## Polar root exudate metabolites of field-grown hedge bedstraw (Galium mollugo)

Hedge bedstraw is a perennial forb of European meadows. Plants grown for about three months in German grassland plots were dug up, rinsed, and their roots were left to exude into water for two hours. The exudates were analysed by gas chromatography–mass spectrometry of silylated polar compounds.

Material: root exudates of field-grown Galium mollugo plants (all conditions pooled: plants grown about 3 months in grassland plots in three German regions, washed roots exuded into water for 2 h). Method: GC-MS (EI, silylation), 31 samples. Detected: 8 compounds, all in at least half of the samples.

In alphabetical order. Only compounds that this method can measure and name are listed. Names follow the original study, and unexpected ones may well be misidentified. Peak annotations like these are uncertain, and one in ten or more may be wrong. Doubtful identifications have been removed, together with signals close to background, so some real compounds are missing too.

| name | detected in |
| --- | --- |
| Adenosine | 17/31 |
| Digalactosylglycerol | 28/31 |
| GABA | 29/31 |
| Gluconic acid | 31/31 |
| Pinitol | 19/31 |
| Rhamnose | 21/31 |
| scyllo-Inositol | 29/31 |
| Shikimic acid | 27/31 |

The compounds are mostly carbohydrates and their derivatives (pinitol, scyllo-inositol, rhamnose, gluconic acid, digalactosylglycerol), plus GABA, adenosine and shikimic acid, a precursor of aromatic amino acids and phenolics.